Metabolites of Paris polyphylla var. yunnanensis rhizome, first plant set (positive ion mode)

Paris polyphylla var. yunnanensis supplies the Chinese medicine Rhizoma Paridis, whose activity comes from polyphyllins, which are steroidal saponins. These 7-year-old plants were selected according to their polyphyllin profile. Their rhizomes were freeze-dried, extracted in aqueous methanol and profiled by targeted LC-MS/MS in positive ion mode.

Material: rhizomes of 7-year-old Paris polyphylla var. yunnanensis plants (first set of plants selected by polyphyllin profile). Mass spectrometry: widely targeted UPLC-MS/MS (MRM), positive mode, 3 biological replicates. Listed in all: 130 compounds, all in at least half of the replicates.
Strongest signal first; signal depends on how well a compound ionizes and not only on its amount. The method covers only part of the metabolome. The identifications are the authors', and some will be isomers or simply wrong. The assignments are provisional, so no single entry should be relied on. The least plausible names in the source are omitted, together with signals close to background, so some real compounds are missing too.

• Arginine
• Spirost-5-en-3-ol 3-O-glucosyl(1->4)galactoside
• Glutamine
• Glycerophosphocholine
• Proline (tentative)
• LPC 18:2
• LPE 18:2
• Leucine (tentative)
• Lysine
• Valine
• Pyroglutamic acid
• Asparagine
• Lys-Tyr
• Histidine
• Chonglouoside SL-1 (tentative)
• Nicotinic acid
• Pennogenin 3-O-glucoside (tentative)
• Tyrosine (tentative)
• LPC 16:0
• Tryptophan (tentative)
• Adenosine
• S-Adenosylmethionine
• Lys-Gly
• Threonine (tentative)
• Nicotianamine
• Gln-Gly
• Citrulline
• AMP
• LPE 18:1 (tentative)
• Arg-Tyr
• Polyphyllin E
• Nicotinamide
• trans-Aconitic acid
• LPE 16:0
• Parisyunnanoside B
• dAMP
• Glu-Arg
• Glutamic acid
• LPC 18:3
• Protodioscin
• Spirost-5-en-3-ol 3-O-glucosyl(1->4)-[rhamnosyl(1->2)]galactoside (tentative)
• Ornithine
• Phytosphingosine
• Asp-Lys (tentative)
• Chonglouoside SL-11
• Lys-Asp (tentative)
• Cys-Gly
• Methionine sulfoxide
• Polyphyllin C (tentative)
• 1-Aminocyclopropanecarboxylic acid (tentative)
• Putrescine
• CMP
• Prosapogenin B (tentative)
• Guanine
• Guanosine
• Spirost-5-ene-3,27-diol 3-O-rhamnosyl(1->2)[glucosyl(1->4)]glucoside (tentative)
• Agmatine
• Lys-Ala
• gamma-Glu-Glu
• NMN
• Gly-Pro
• LPE 16:1 (tentative)
• Pro-Asp
• Lys-Phe
• Gln-Ile
• Chonglouoside SL-12
• LPE 18:3
• Pro-Asn
• Asn-Arg
• Val-Tyr
• IMP
• Cycloartenol
• Gly-Phe (tentative)
• Asp-Glu
• GMP
• Hypoxanthine
• Arg-Gly
• gamma-Glu-Val
• Parisvietnaside A
• Asp-Phe
• LPC 18:0
• Pyridoxine
• Ala-Met
• Glycine
• gamma-Glu-Tyr
• Polyphylloside E
• Polyphyllin F
• MG 18:3
• Lys-Thr
• His-Tyr
• Tyr-His
• Thr-Thr
• Ile-Asp
• Rutin (tentative)
• Leu-Asp
• Deoxycytidine
• Pennogenin 3-O-rhamnosyl(1-4)glucoside
• Ala-His
• Riboflavin
• Met-Thr
• Ser-Lys
• Ile-His
• MG 18:1
• Tyr-Ala
• gamma-Glu-Met
• Spermine
• Gly-Trp
• Spermidine
• Biotin
• Cystathionine
• Cytidine
• Tyr-Gly (tentative)
• Asn-Ile
• Phe-Ala
• S-Adenosylhomocysteine
• CDP-choline
• Phe-His
• Ser-Trp
• Parisverticoside C
• Cadaverine
• Polyphyllin H (tentative)
• Gly-Tyr (tentative)
• Gly-Glu
• MG 18:3 (tentative)
• LPC 14:0
• Epicatechin
• Cystine
• Lys-Asn
• Ile-Asn
• Phe-Ser

Arginine, a spirostanol glucosyl-galactoside and glutamine give the largest signals. These are followed by glycerophosphocholine, lysophospholipids and free amino acids. Among the steroidal saponins, polyphyllin E, protodioscin and chonglouoside SL-1 are detected.